## Polar metabolites detected by HILIC negative-mode LC-MS in human colostrum

Colostrum was collected on the third day after term delivery from mothers who were obese or of normal weight before pregnancy, using Chinese BMI cut-offs, and analysed by untargeted metabolomics. This list covers compounds identified by hydrophilic-interaction chromatography with negative-ion electrospray, a mode suited to sugars, organic acids and other very polar anions. It names what was detected across all the samples and gives no amounts.

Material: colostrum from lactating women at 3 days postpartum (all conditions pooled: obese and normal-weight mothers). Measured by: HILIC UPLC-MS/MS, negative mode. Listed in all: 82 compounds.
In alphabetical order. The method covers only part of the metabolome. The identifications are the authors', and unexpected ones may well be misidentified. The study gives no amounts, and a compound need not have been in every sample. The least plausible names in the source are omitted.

- 2,3-Dihydroxy-3-methylvaleric acid
- 2,3-Dihydroxybutyric acid
- 2,3-Dihydroxyisovaleric acid
- 2,4-Dihydroxybutanoic acid
- 2-Aminoadipic acid
- 2-Hydroxy-3-methylbutyric acid
- 2-Hydroxy-4-(methylthio)butanoic acid
- 2-Hydroxybutyric acid or 2-Hydroxyisobutyric acid
- 2-Hydroxyglutaric acid
- 2-Isopropylmalic acid
- 2-Keto-3-deoxygluconic acid
- 2-Keto-gluconic acid
- 2-Oxoglutaric acid
- 3'-Sialyllactose
- 3,4-Dihydroxybutyric acid
- 3-Fucosyllactose
- 3-Hydroxybutyric acid
- 5-Acetylamino-6-amino-3-methyluracil
- 6'-Sialyl-N-acetyllactosamine
- 6'-Sialyllactose
- Allantoin
- Arabitol or Xylitol
- Arabonic acid or Xylonic acid
- Chiro-inositol
- Cholesterol sulfate
- Cystine
- Dehydroascorbic acid
- Dihydroorotic acid
- Erythronic acid (tentative)
- Fructose
- Fumaric acid
- Galactitol
- Galactonic acid
- Galactosylglycerol
- Gentisic acid
- Gluconic acid
- Glucose
- Glucuronic acid
- Glutaric acid
- Glyceric acid
- Glycerophosphoglycerol
- Glycerophosphoinositol (tentative)
- Homoserine
- Isocitric acid
- Lactic acid
- Lactodifucotetraose
- Lactose
- Maltose or Cellobiose
- Mannitol or Sorbitol
- Mannose or Gulose
- Mesaconic acid
- Mevalonic acid
- myo-Inositol
- N-Acetylalanine
- N-Acetylglutamic acid
- N-Acetylglutamine
- N-Acetylserine
- N2-Acetyllysine
- Orotic acid
- Orotidine
- Pentonic acid (tentative)
- PG 16:0_18:2
- PG 18:0_18:1
- PI 16:0_18:1 (tentative)
- PI 18:0_18:1 (tentative)
- PI 18:0_18:2
- PI 18:0_20:4
- PI 18:1_18:2 (tentative)
- PI 18:1_20:4 (tentative)
- Pyruvic acid
- Quinic acid
- Quinolinic acid
- Ribitol
- Ribonic acid
- S-Sulfocysteine
- Salicylic acid
- Sedoheptulose
- Suberic acid
- Succinic acid
- Threonic acid
- Uracil
- Xanthine

Milk-specific carbohydrates stand out: lactose and several human milk oligosaccharides, including 3'-sialyllactose, 6'-sialyllactose, 3-fucosyllactose and lactodifucotetraose. The pyrimidine precursors orotic acid, dihydroorotic acid and orotidine are also detected. Some compounds, such as quinic and salicylic acid, most likely come from the mother's diet.